# Metabolites detected in feces of mice on a control diet (1 to 163 of 326)

Fecal pellets were collected from mice fed a control diet in a study of diet-induced fatty liver, and small polar metabolites were surveyed by untargeted hydrophilic-interaction LC-MS/MS. These mice were the reference group for animals fed a high-fat diet, with or without the edible beech mushroom Hypsizygus marmoreus. Feces contain undigested diet, host secretions such as bile acids, and products of the gut microbiota.

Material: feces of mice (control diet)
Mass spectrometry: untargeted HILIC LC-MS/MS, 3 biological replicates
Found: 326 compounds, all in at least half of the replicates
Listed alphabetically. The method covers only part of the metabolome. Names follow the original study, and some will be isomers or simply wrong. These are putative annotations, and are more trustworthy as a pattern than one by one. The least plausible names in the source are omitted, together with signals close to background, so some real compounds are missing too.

(S)-3-Aminoisobutyric acid; 1-Methylguanine; 1-Methylhistidine; 1-Methylnicotinamide; 1-Methylxanthine; 12-Ketolithocholic acid; 13-HODE; 2-Aminoadipic acid; 2-Aminobutyric acid; 2-Hydroxy-3-methylbutyric acid; 2-Hydroxybutyric acid.
2-Hydroxyglutaric acid; 2-Methylbutyrylglycine; 2-Oxobutanoic acid; 2-Oxoglutaric acid; 3-(3-Hydroxyphenyl)propanoic acid or Phenyllactic acid; 3-Methyl-2-oxobutanoic acid; 3-Methyl-2-oxovaleric acid; 3-Methylhistidine; 3-Ureidopropionic acid; 4-Acetamidobutanoic acid; 4-Ethylphenol.
4-Guanidinobutanoic acid; 4-Hydroxyphenylpyruvic acid; 4-Hydroxyproline; 5'-Methylthioadenosine; 5-Aminopentanoic acid; 5-Hydroxyindoleacetic acid; 5-Methyluridine; 7-Ketodeoxycholic acid; 7-Ketolithocholic acid; Adenine; Adenosine.
Ala-Ala; Ala-Asp; Ala-Gly; Ala-Leu; Ala-Phe; Ala-Pro; Ala-Thr; Alanine; Allantoin; alpha-Linolenic acid; alpha-Tocopherol.
Anthranilic acid; Arachidonic acid; Arg-Ala; Arg-Phe; Arg-Pro; Arg-Ser; Arg-Val; Arginine; Aspartic acid; Azelaic acid; Benzoic acid.
beta-Muricholic acid; Betaine; Butyric acid; Capric acid; Caprylic acid; CAR 14:0; CAR 16:0; CAR 16:1; CAR 18:0; CAR 18:1; CAR 18:2.
CAR 2:0; CAR 3:0; CAR 4:0; CAR 4:0;OH; CAR 5:0; Carnitine; Cholesterol sulfate; Choline; Citric acid; Citrulline; Creatine.
Creatinine; Cystine; Cytidine; Cytosine; Dehydrolithocholic acid; Deoxyadenosine; Deoxycholic acid; Deoxyguanosine; Deoxyinosine; Deoxyuridine; Dihydroferulic acid.
Dihydrothymine; Dimethylglycine; Docosapentaenoic acid; Enterolactone; EPA; Equol; FA 20:1; FA 20:2; FA 22:4; Ferulic acid; Fructose.
Fumaric acid; GABA; gamma-Glu-Ala; gamma-Glu-Gln; gamma-Glu-Glu; gamma-Glu-Leu; gamma-Glu-Met; gamma-Glu-Phe; gamma-Glu-Val; Glutamic acid; Glutamine.
Glutaric acid; Glutathione; Glyceric acid; Glycerophosphocholine; Glycerophosphoethanolamine; Glycine; Glycolic acid; Guanidoacetic acid; Guanine; Guanosine; Histamine.
Histidine; Hydrocinnamic acid; Hydroxyisocaproic acid; Hypoxanthine; Ile-Asn; Ile-Asp; Ile-Gly; Ile-Met; Ile-Phe; Ile-Pro; Ile-Ser.
Imidazoleacetic acid; Indole-3-acetic acid; Indole-3-carboxaldehyde; Indole-3-propionic acid; Indolelactic acid; Inosine; Isobutyrylglycine; Isovaleric acid or Valeric acid; Kynurenic acid; Lactic acid; Lauric acid.
Leu-Ala; Leu-Arg; Leu-Asp; Leu-Gln; Leu-Ile; Leu-Lys; Leu-Thr; Leu-Trp; Leu-Val or Val-Ile; Leucine; LPC 14:0.
LPC 16:0; LPC 16:1; LPC 18:0; LPC 18:2; LPC 20:4; LPC 22:6; LPE 18:1; LPE 18:2; LPE 20:4.

The list mixes host-derived compounds such as taurine-conjugated bile acids with microbial products: secondary bile acids, metabolites of plant food such as equol, enterolactone and dihydroferulic acid, and indole-3-propionic acid from tryptophan. Muricholic acids, the dominant primary bile acids of mice, are present as beta-muricholic acid and its taurine conjugate. Many short dipeptides were also detected.